Title: Heneicosanoic acid

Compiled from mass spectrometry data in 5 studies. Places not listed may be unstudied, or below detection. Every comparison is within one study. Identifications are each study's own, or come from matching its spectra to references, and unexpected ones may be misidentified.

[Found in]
- blood serum (Bos taurus) [1 study]
- feces (Cervus elaphus) [1 study]
- feces (Mus musculus) [1 study]
- blood plasma (Mus musculus) [1 study]
- sinking marine particles (microbial community) [1 study]

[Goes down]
- wild vs captive red deer — feces of Gansu red deer (Cervus elaphus kansuensis) — 16× (n=6)
- 300 m vs 150 m depth — sinking particles (marine snow) collected by net trap in the North Pacific Subtropical Gyre — 3.7× (n=13)